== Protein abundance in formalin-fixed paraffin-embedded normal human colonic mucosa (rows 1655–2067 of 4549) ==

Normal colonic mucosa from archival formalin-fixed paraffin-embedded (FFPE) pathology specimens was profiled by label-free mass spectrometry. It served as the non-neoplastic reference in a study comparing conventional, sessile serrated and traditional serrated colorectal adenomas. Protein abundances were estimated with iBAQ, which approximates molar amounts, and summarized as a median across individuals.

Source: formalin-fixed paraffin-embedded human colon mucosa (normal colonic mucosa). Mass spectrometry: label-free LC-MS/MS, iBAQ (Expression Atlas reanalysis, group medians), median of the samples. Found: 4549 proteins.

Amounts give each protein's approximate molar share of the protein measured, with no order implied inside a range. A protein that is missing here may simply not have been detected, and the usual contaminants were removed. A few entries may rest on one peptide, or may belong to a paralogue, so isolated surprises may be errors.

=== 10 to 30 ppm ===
AAMDC [Q9H7C9]
ABCC3 [O15438]
ABCD3 [P28288]
ABI1 [Q8IZP0]
ACAD9 [Q9H845]
ACADSB [P45954]
ACOT11 [Q8WXI4]
ACSL3 [O95573]
ACSS1 [Q9NUB1]
ACTBL2 [Q562R1]
ACTR1B [P42025]
ACYP1 [P07311]
ADAM10 [O14672]
ADAR [P55265]
ADK [P55263]
ADO [Q96SZ5]
ADPRS [Q9NX46]
AGPS [O00116]
AGT [P01019]
AHSP [Q9NZD4]
AIMP2 [Q13155]
AKR1D1 [P51857]
ALAD [P13716]
ALG1 [Q9BT22]
ALG5 [Q9Y673]
AP3B1 [O00203]
APOB [P04114]
APOL2 [Q9BQE5]
APOO [Q9BUR5]
ARFGAP2 [Q8N6H7]
ARHGEF16 [Q5VV41]
ARL2 [P36404]
ARMC1 [Q9NVT9]
ARRB1 [P49407]
ATL3 [Q6DD88]
ATOX1 [O00244]
ATP6V1H [Q9UI12]
ATXN10 [Q9UBB4]
B3GALT6 [Q96L58]
BACC1 [Q8IXM2]
BAG2 [O95816]
BASP1 [P80723]
BCAS1 [O75363]
BCAT2 [O15382]
BCL10 [O95999]
BID [P55957]
BPGM [P07738]
BRK1 [Q8WUW1]
C8orf82 [Q6P1X6]
C9 [P02748]
CAD [P27708]
CALML4 [Q96GE6]
CANT1 [Q8WVQ1]
CAPN5 [O15484]
CAVIN2 [O95810]
CBR3 [O75828]
CBR4 [Q8N4T8]
CCAR1 [Q8IX12]
CCDC124 [Q96CT7]
CCDC18 [Q5T9S5]
CCDC6 [Q16204]
CCS [O14618]
CDC5L [Q99459]
CEACAM1 [P13688]
CGN [Q9P2M7]
CHCHD1 [Q96BP2]
CHTOP [Q9Y3Y2]
CIAO2B [Q9Y3D0]
CIAPIN1 [Q6FI81]
CLIC2 [O15247]
CLIC4 [Q9Y696]
CLYBL [Q8N0X4]
CNNM4 [Q6P4Q7]
CNOT9 [Q92600]
CNP [P09543]
CNRIP1 [Q96F85]
COL18A1 [P39060]
COL3A1 [P02461]
COMMD10 [Q9Y6G5]
COMMD2 [Q86X83]
COMMD9 [Q9P000]
COPS5 [Q92905]
COPS8 [Q99627]
COQ8A [Q8NI60]
COX20 [Q5RI15]
CRKL [P46109]
CSK [P41240]
CTBP2 [P56545]
CTSC [P53634]
CUL3 [Q13618]
CYGB [Q8WWM9]
CYP51A1 [Q16850]
DARS2 [Q6PI48]
DBT [P11182]
DCAF7 [P61962]
DCPS [Q96C86]
DCTN3 [O75935]
DDI2 [Q5TDH0]
DDX19B [Q9UMR2]
DDX21 [Q9NR30]
DDX23 [Q9BUQ8]
DIAPH1 [O60610]
DNAJA1 [P31689]
DNAJC11 [Q9NVH1]
DNAJC19 [Q96DA6]
DNAJC7 [Q99615]
DNM1L [O00429]
DYNC1LI1 [Q9Y6G9]
ECI2 [O75521]
EIF2A [Q9BY44]
EIF2AK2 [P19525]
EIF2B2 [P49770]
EIF3M [Q7L2H7]
EIF4E [P06730]
EIF4G2 [P78344]
EIF5B [O60841]
ELOVL1 [Q9BW60]
ENO2 [P09104]
EPB41L3 [Q9Y2J2]
EPPK1 [P58107]
EPS8L3 [Q8TE67]
ERLIN1 [O75477]
ESYT2 [A0FGR8]
ETFDH [Q16134]
EXOSC2 [Q13868]
EXOSC6 [Q5RKV6]
FAM107B [Q9H098]
FAM114A1 [Q8IWE2]
FAM177A1 [Q8N128]
FAM98B [Q52LJ0]
FBLIM1 [Q8WUP2]
FERMT1 [Q9BQL6]
FERMT2 [Q96AC1]
FLNC [Q14315]
FN3K [Q9H479]
FNTA [P49354]
FUBP3 [Q96I24]
FUNDC2 [Q9BWH2]
GALNT12 [Q8IXK2]
GALNT7 [Q86SF2]
GATD1 [Q8NB37]
GBP1 [P32455]
GCG [P01275]
GIMAP1 [Q8WWP7]
GIMAP4 [Q9NUV9]
GLG1 [Q92896]
GLS [O94925]
GLTP [Q9NZD2]
GLUL [P15104]
GLYR1 [Q49A26]
GNAO1 [P09471]
GNAQ [P50148]
GNE [Q9Y223]
GNG7 [O60262]
GNPNAT1 [Q96EK6]
GOLIM4 [O00461]
GOLPH3 [Q9H4A6]
GPT [P24298]
GSKIP [Q9P0R6]
GSTT1 [P30711]
GSTZ1 [O43708]
GTF2A1 [P52655]
H1-3 [P16402]
HAT1 [O14929]
HBG2 [P69892]
HINT3 [Q9NQE9]
HMBS [P08397]
HMGN1 [P05114]
HPGD [P15428]
HSPBP1 [Q9NZL4]
HUWE1 [Q7Z6Z7]
HVCN1 [Q96D96]
HYPK [Q9NX55]
IDE [P14735]
INPP1 [P49441]
IPO5 [O00410]
IPO7 [O95373]
ISOC2 [Q96AB3]
ITGA2 [P17301]
ITIH2 [P19823]
ITPA [Q9BY32]
KANK2 [Q63ZY3]
KIF13B [Q9NQT8]
KNG1 [P01042]
LACTB [P83111]
LACTB2 [Q53H82]
LAMC1 [P11047]
LAMTOR4 [Q0VGL1]
LCN2 [P80188]
LGMN [Q99538]
LRBA [P50851]
LSR [Q86X29]
LTF [P02788]
LZIC [Q8WZA0]
MAN2A1 [Q16706]
MCCC1 [Q96RQ3]
MCM2 [P49736]
MCM3 [P25205]
MCM6 [Q14566]
MCM7 [P33993]
MESD [Q14696]
METAP1 [P53582]
MFSD10 [Q14728]
MIEN1 [Q9BRT3]
MOGS [Q13724]
MPC2 [O95563]
MRI1 [Q9BV20]
MRPL13 [Q9BYD1]
MRPL15 [Q9P015]
MRPL16 [Q9NX20]
MRPL17 [Q9NRX2]
MRPL2 [Q5T653]
MRPL33 [O75394]
MRPL40 [Q9NQ50]
MRPL46 [Q9H2W6]
MRPL9 [Q9BYD2]
MRPS11 [P82912]
MRPS15 [P82914]
MRPS2 [Q9Y399]
MRPS27 [Q92552]
MRPS31 [Q92665]
MRPS35 [P82673]
MRPS5 [P82675]
MT-ATP8 [P03928]
MT-ND5 [P03915]
MTA2 [O94776]
MTARC2 [Q969Z3]
MUSTN1 [Q8IVN3]
MVD [P53602]
MYG1 [Q9HB07]
MYL6B [P14649]
MYO1B [O43795]
MYO1E [Q12965]
MYO6 [Q9UM54]
MYOF [Q9NZM1]
NAA15 [Q9BXJ9]
NADK2 [Q4G0N4]
NADSYN1 [Q6IA69]
NAE1 [Q13564]
NAPG [Q99747]
NCBP1 [Q09161]
NCEH1 [Q6PIU2]
NENF [Q9UMX5]
NFU1 [Q9UMS0]
NFYC [Q13952]
NID1 [P14543]
NMT1 [P30419]
NOLC1 [Q14978]
NOP2 [P46087]
NPC2 [P61916]
NSDHL [Q15738]
NSUN2 [Q08J23]
NT5C [Q8TCD5]
NT5C3A [Q9H0P0]
NUCB2 [P80303]
NUDT4 [Q9NZJ9]
NUP35 [Q8NFH5]
NUP62 [P37198]
NUP93 [Q8N1F7]
OAT [P04181]
OCIAD2 [Q56VL3]
OLFM4 [Q6UX06]
ORM2 [P19652]
ORMDL2 [Q53FV1]
OSTC [Q9NRP0]
PAK1 [Q13153]
PARP4 [Q9UKK3]
PCYT2 [Q99447]
PDHX [O00330]
PDIA5 [Q14554]
PDK3 [Q15120]
PEPD [P12955]
PFKM [P08237]
PGM3 [O95394]
PGP [A6NDG6]
PHPT1 [Q9NRX4]
PIN4 [Q9Y237]
PIP4K2A [P48426]
PITPNB [P48739]
PITRM1 [Q5JRX3]
PLCB3 [Q01970]
PLEKHA6 [Q9Y2H5]
PLS3 [P13797]
PML [P29590]
PMVK [Q15126]
PNN [Q9H307]
PNPO [Q9NVS9]
PNPT1 [Q8TCS8]
POF1B [Q8WVV4]
POLR2H [P52434]
POLR2L [P62875]
PON2 [Q15165]
POR [P16435]
PPM1G [O15355]
PPP1R12A [O14974]
PPP1R1B [Q9UD71]
PPP2R2A [P63151]
PPP3CA [Q08209]
PPP3R1 [P63098]
PPP4C [P60510]
PRKAA1 [Q13131]
PRKAB1 [Q9Y478]
PROCR [Q9UNN8]
PRPF40A [O75400]
PSIP1 [O75475]
PSMB10 [P40306]
PTCD3 [Q96EY7]
PTER [Q96BW5]
PTGFRN [Q9P2B2]
PTGR1 [Q14914]
PUS1 [Q9Y606]
PYCR2 [Q96C36]
PYGL [P06737]
RAB13 [P51153]
RAB27B [O00194]
RAB4B [P61018]
RABL6 [Q3YEC7]
RAP1A [P62834]
RAP1GDS1 [P52306]
RAP2C [Q9Y3L5]
RBM12 [Q9NTZ6]
RBM25 [P49756]
RBM4 [Q9BWF3]
RBP1 [P09455]
RECQL [P46063]
RELA [Q04206]
RETSAT [Q6NUM9]
RMDN3 [Q96TC7]
RPA2 [P15927]
RPL26 [P61254]
RPS29 [P62273]
RRP9 [O43818]
RTCA [O00442]
SACM1L [Q9NTJ5]
SAE1 [Q9UBE0]
SAMM50 [Q9Y512]
SCIN [Q9Y6U3]
SCO2 [O43819]
SDCBP2 [Q9H190]
SDF2L1 [Q9HCN8]
SDF4 [ENSG00000078808]
SEC13 [P55735]
SELENOF [O60613]
SELENOS [Q9BQE4]
SEPTIN8 [Q92599]
SERPIND1 [P05546]
SF3B4 [Q15427]
SF3B5 [Q9BWJ5]
SLC26A3 [P40879]
SLC30A7 [Q8NEW0]
SLC3A2 [P08195]
SMAD2 [Q15796]
SMARCA5 [O60264]
SMARCE1 [Q969G3]
SMC1A [Q14683]
SMC3 [Q9UQE7]
SMTN [P53814]
SNCA [P37840]
SNF8 [Q96H20]
SNW1 [Q13573]
SNX4 [O95219]
SORBS1 [Q9BX66]
SPTB [P11277]
SPTLC2 [O15270]
SRPRA [P08240]
SRRM2 [Q9UQ35]
SRRT [Q9BXP5]
SRSF11 [Q05519]
SSRP1 [Q08945]
STAM [Q92783]
STARD5 [Q9NSY2]
STAU1 [O95793]
STX4 [Q12846]
STXBP2 [Q15833]
STXBP3 [O00186]
STXBP5 [Q5T5C0]
SUMO1 [P63165]
SUN2 [Q9UH99]
SYAP1 [Q96A49]
SYNJ2BP [P57105]
TBL2 [Q9Y4P3]
TBRG4 [Q969Z0]
TCERG1 [O14776]
TDP2 [O95551]
THUMPD1 [Q9NXG2]
TIAL1 [Q01085]
TIMM9 [Q9Y5J7]
TIPRL [O75663]
TJP2 [Q9UDY2]
TMBIM1 [Q969X1]
TMEM11 [P17152]
TMEM167A [Q8TBQ9]
TMEM30B [Q3MIR4]
TNKS1BP1 [Q9C0C2]
TOR1AIP1 [Q5JTV8]
TRPM4 [Q8TD43]
TSFM [P43897]
TSNAX [Q99598]
TSPAN15 [O95858]
TWF2 [Q6IBS0]
UAP1 [Q16222]
UBAP2L [Q14157]
UNC45A [Q9H3U1]
USP7 [Q93009]
VSIG2 [Q96IQ7]
VTI1B [Q9UEU0]
WASL [O00401]
WBP2 [Q969T9]
WDR77 [Q9BQA1]
XPO7 [Q9UIA9]
YIF1A [O95070]
YIF1B [Q5BJH7]
ZC3HAV1 [Q7Z2W4]